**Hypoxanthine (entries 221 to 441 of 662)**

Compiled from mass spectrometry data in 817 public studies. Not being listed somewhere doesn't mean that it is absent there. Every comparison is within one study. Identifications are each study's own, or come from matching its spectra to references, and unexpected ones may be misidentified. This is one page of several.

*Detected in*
pluripotent stem cells (Homo sapiens)	1 study
definitive endoderm (Homo sapiens)	1 study
kidney (Homo sapiens)	1 study
biliary organoids (Homo sapiens)	1 study
Hep3B cells (Homo sapiens)	1 study
podocytes (Homo sapiens)	1 study
SH-SY5Y cells (Homo sapiens)	1 study
gastric cancer cell lines (Homo sapiens)	1 study
AGS cells (Homo sapiens with Helicobacter pylori)	1 study
AGS cells (Homo sapiens with Helicobacter pylori with Latilactobacillus sakei)	1 study
corneal epithelial cells (Homo sapiens)	1 study
corneal epithelial cells (Homo sapiens with Panax notoginseng)	1 study
A2780/DDP cells (Homo sapiens)	1 study
breast (Homo sapiens)	1 study
bronchial epithelial lining fluid (Homo sapiens)	1 study
Ramos cells (Homo sapiens)	1 study
B cells (Homo sapiens)	1 study
B cells (Homo sapiens with Human gammaherpesvirus 4)	1 study
breast milk (Homo sapiens)	1 study
PC-3M cells (Homo sapiens)	1 study
ciPTEC cells (Homo sapiens)	1 study
sweat (Homo sapiens)	1 study
skin (Homo sapiens)	1 study
HEK293T cells (Homo sapiens)	1 study
patient-derived xenograft tumor (Homo sapiens with Mus musculus)	1 study
breast tumor (Homo sapiens)	1 study
meconium (Homo sapiens)	1 study
leukocytes (Homo sapiens)	1 study
HepaRG cells (Homo sapiens)	1 study
hepatocytes (Homo sapiens)	1 study
cerebrospinal fluid (Homo sapiens with Trypanosoma brucei)	1 study
blood plasma (Homo sapiens with Trypanosoma brucei)	1 study
MIA PaCa-2 cells (Homo sapiens)	1 study
oropharynx (Homo sapiens)	1 study
SCC13 cells (Homo sapiens)	1 study
semen (Homo sapiens)	1 study
MCF-7 cells (Homo sapiens)	1 study
HSC-3 cells (Homo sapiens)	1 study
ciPTEC-14.4 cells (Homo sapiens)	1 study
visceral adipose tissue (Homo sapiens)	1 study
glioblastoma xenograft (Homo sapiens with Mus musculus)	1 study
nasal mucus (Homo sapiens)	1 study
H9 embryonic stem cells (Homo sapiens)	1 study
Jurkat cells (Homo sapiens)	1 study
MOLT-16 cells (Homo sapiens)	1 study
regulatory T cells (Homo sapiens)	1 study
ascending aorta (Homo sapiens)	1 study
colorectum (Homo sapiens)	1 study
follicular fluid (Homo sapiens)	1 study
pancreas (Homo sapiens)	1 study
Panc 10.05 cells (Homo sapiens)	1 study
ISE6 cells (Ixodes scapularis with Anaplasma phagocytophilum)	1 study
leaf (Kandelia obovata)	1 study
mycelium (Kitasatospora aureofaciens)	1 study
cultured cells (Komagataella phaffii)	1 study
shoot (Lavandula angustifolia)	1 study
promastigotes (Leishmania donovani)	1 study
promastigotes (Leishmania lainsoni)	1 study
axenic amastigotes (Leishmania lainsoni)	1 study
hemolymph plasma (Litopenaeus vannamei with Vibrio parahaemolyticus)	1 study
bud (Lycium barbarum)	1 study
anterior insular cortex (Macaca fascicularis)	1 study
parietal cortex (Macaca fascicularis)	1 study
primary visual cortex (Macaca fascicularis)	1 study
colon (Macaca fascicularis)	1 study
leaf (Medicago sativa)	1 study
root (Medicago sativa)	1 study
seed (Medicago truncatula)	1 study
bone marrow mesenchymal stromal cells (Mus musculus)	1 study
glioblastoma (Mus musculus)	1 study
chondrocytes (Mus musculus)	1 study
duodenal contents (Mus musculus)	1 study
jejunal contents (Mus musculus)	1 study
ileal contents (Mus musculus)	1 study
feces (Mus musculus with Romboutsia ilealis)	1 study
lung (Mus musculus with Aspergillus fumigatus)	1 study
sperm (Mus musculus)	1 study
hematopoietic stem cells (Mus musculus)	1 study
skin (Mus musculus)	1 study
blood (Mus musculus)	1 study
dorsal skin (Mus musculus)	1 study
C2C12 cells (Mus musculus)	1 study
bone marrow-derived dendritic cells (Mus musculus)	1 study
oral squamous cell carcinoma (Mus musculus)	1 study
femur (Mus musculus)	1 study
heart left ventricle (Mus musculus)	1 study
group 2 innate lymphoid cells (Mus musculus)	1 study
feces (Mus musculus with Rhizopus microsporus)	1 study
Kupffer cells (Mus musculus)	1 study
hepatocellular carcinoma (Mus musculus)	1 study
jejunum (Mus musculus)	1 study
BV-2 cells (Mus musculus)	1 study
frontal lobe (Mus musculus)	1 study
4T1 tumor (Mus musculus)	1 study
KPC cells (Mus musculus)	1 study
MSIE cells (Mus musculus)	1 study
feces (Mus musculus with Saccharomyces boulardii)	1 study
MC3T3-E1 cells (Mus musculus)	1 study
left ventricle (Mus musculus)	1 study
CD4+ T cells (Mus musculus)	1 study
colorectal tumor (Mus musculus)	1 study
subcutaneous adipose tissue (Mus musculus)	1 study
lung (Mus musculus)	1 study
colonic contents (Mus musculus)	1 study
J2 macrophages (Mus musculus)	1 study
J2 macrophages (Mus musculus with Cowpox virus)	1 study
gut contents (Mus musculus)	1 study
intestinal contents (Mus musculus with Escherichia coli)	1 study
NIH-3T3 cells (Mus musculus)	1 study
small intestinal content (Mus musculus)	1 study
lens fiber cells (Mus musculus)	1 study
epididymal white adipose tissue (Mus musculus)	1 study
skeletal muscle (Mus musculus)	1 study
visceral white adipose tissue (Mus musculus)	1 study
urine (Mus musculus)	1 study
embryonic stem cells (Mus musculus)	1 study
prostate (Mus musculus)	1 study
fetal serum (Mus musculus)	1 study
entorhinal cortex (Mus musculus)	1 study
primary visual cortex (Mus musculus)	1 study
embryonic fibroblasts (Mus musculus)	1 study
peritoneal macrophages (Mus musculus)	1 study
striatum (Mus musculus)	1 study
articular cartilage (Mus musculus)	1 study
bone marrow stromal cells (Mus musculus)	1 study
leaf (Nicotiana tabacum)	1 study
root (Nicotiana tabacum)	1 study
cultured cells (Nostoc sp.)	1 study
blood serum (Oreochromis niloticus)	1 study
aortic valve (Oryctolagus cuniculus)	1 study
blood plasma (Oryctolagus cuniculus)	1 study
longissimus dorsi muscle (Oryctolagus cuniculus)	1 study
abdominal aorta (Oryctolagus cuniculus)	1 study
blood plasma (Ovis aries)	1 study
colonic contents (Ovis aries)	1 study
feces (Ovis aries)	1 study
rumen contents (Ovis aries)	1 study
feces (Panthera tigris altaica)	1 study
rhizome (Paris fargesii)	1 study
rhizome (Paris forrestii)	1 study
rhizome (Paris polyphylla)	1 study
rhizome (Paris polyphylla var. yunnanensis)	1 study
cultured cells (Pasteurella multocida)	1 study
hepatopancreas (Penaeus vannamei)	1 study
mycelium (Penicillium italicum)	1 study
leaf (Populus deltoides)	1 study
phloem (Populus deltoides)	1 study
cultured cells (Prochlorococcus marinus)	1 study
cultured cells (Proteus mirabilis)	1 study
root (Prunus mume with Prunus persica)	1 study
root (Prunus mume)	1 study
cultured cells (Prymnesium polylepis)	1 study
cultured cells (Pseudomonas aeruginosa)	1 study
cultured cells (Pseudomonas protegens)	1 study
cultured cells (Pseudomonas umsongensis)	1 study
esophagus (Rattus norvegicus)	1 study
brain (Rattus norvegicus)	1 study
colon (Rattus norvegicus)	1 study
myocardium (Rattus norvegicus)	1 study
trigeminal nucleus caudalis (Rattus norvegicus)	1 study
urine (Rattus norvegicus)	1 study
left ventricle (Rattus norvegicus)	1 study
INS-1 cells (Rattus norvegicus)	1 study
hippocampus (Rattus norvegicus)	1 study
CTX TNA2 cells (Rattus norvegicus)	1 study
NRK-49F cells (Rattus norvegicus)	1 study
feces (Rhinolophus ferrumequinum)	1 study
bark (Salix integra)	1 study
bark (Salix miyabeana)	1 study
bark (Salix × jiangsuensis)	1 study
gill (Scapharca subcrenata)	1 study
cultured cells (Schizosaccharomyces pombe)	1 study
intestine (Seriola dumerili)	1 study
liver (Silurus meridionalis)	1 study
intestinal contents (Siniperca chuatsi)	1 study
root tip (Solanum lycopersicum)	1 study
leaf (Solanum tuberosum)	1 study
shoot (Solanum tuberosum)	1 study
cultured cells (Streptomyces clavuligerus)	1 study
cultured cells (Streptomyces coelicolor)	1 study
cultured cells (Streptomyces virginiae)	1 study
embryo (Strongylocentrotus purpuratus)	1 study
oocytes (Sus scrofa)	1 study
Sertoli cells (Sus scrofa)	1 study
cecal content (Sus scrofa)	1 study
cervix (Sus scrofa)	1 study
endometrium (Sus scrofa)	1 study
colon contents (Sus scrofa)	1 study
placenta (Sus scrofa)	1 study
liver (Sus scrofa)	1 study
longissimus dorsi muscle (Sus scrofa)	1 study
ileum (Sus scrofa)	1 study
jejunal contents (Sus scrofa)	1 study
cultured cells (Synechococcus sp.)	1 study
pupa (Telenomus remus)	1 study
larva (Thitarodes xiaojinensis)	1 study
larva (Thitarodes xiaojinensis with Ophiocordyceps sinensis)	1 study
feces (Trachemys scripta elegans)	1 study
fruiting body (Tremella fuciformis)	1 study
cultured cells (Trichosporon asahii)	1 study
grain (Triticum aestivum)	1 study
epimastigotes (Trypanosoma cruzi)	1 study
seed (Vicia faba)	1 study
wine (Vitis vinifera)	1 study
cultured cells (Yarrowia lipolytica)	1 study
leaf (Zea mays)	1 study
rhizosphere soil (microbial community with Toona sinensis)	1 study
rhizosphere soil (microbial community with Vernicia fordii)	1 study
rhizosphere soil (microbial community with Cornus wilsoniana)	1 study
rhizosphere soil (microbial community)	1 study
salt marsh sediment (microbial community)	1 study
soil (microbial community)	1 study
grassland soil (microbial community)	1 study
compost (microbial community)	1 study
forest soil (microbial community)	1 study
aerobic granular sludge (microbial community)	1 study
soil (microbial community with Glycine max)	1 study
hindgut (microbial community with Apis mellifera)	1 study
rhizosphere soil (microbial community with Zea mays)	1 study
rhizosphere soil (microbial community with Carthamus tinctorius)	1 study
agricultural soil (microbial community)	1 study